S-Methylcysteine sulfoxide

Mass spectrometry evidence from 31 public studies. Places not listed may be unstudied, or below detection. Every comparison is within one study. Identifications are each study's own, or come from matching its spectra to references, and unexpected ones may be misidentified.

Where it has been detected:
blood plasma (Homo sapiens) | 10 studies
blood serum (Homo sapiens) | 6 studies
urine (Homo sapiens) | 3 studies
blood serum (Mus musculus) | 3 studies
breast milk (Homo sapiens) | 2 studies
colostrum (Homo sapiens) | 1 study
skin (Homo sapiens) | 1 study
patient-derived xenograft tumor (Homo sapiens with Mus musculus) | 1 study
breast tumor (Homo sapiens) | 1 study
pancreas (Homo sapiens) | 1 study
blood plasma (Mus musculus) | 1 study
fetal serum (Mus musculus) | 1 study
blood serum (Rattus norvegicus) | 1 study
blood serum (Sus scrofa) | 1 study
heart (Sus scrofa) | 1 study

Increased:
high-fat diet vs control diet, both Hi-MYC — blood serum of 24-week-old FVB mice — 3-fold (n=6)

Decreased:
ultra-processed diet vs unprocessed diet (2 weeks each, crossover) — fasting blood plasma of adults in an inpatient feeding trial — 3.2-fold (n=20)
ultra-processed diet vs unprocessed diet (2 weeks each, crossover) — urine (spot and 24-h) of adults in an inpatient feeding trial — 4.4-fold (n=20)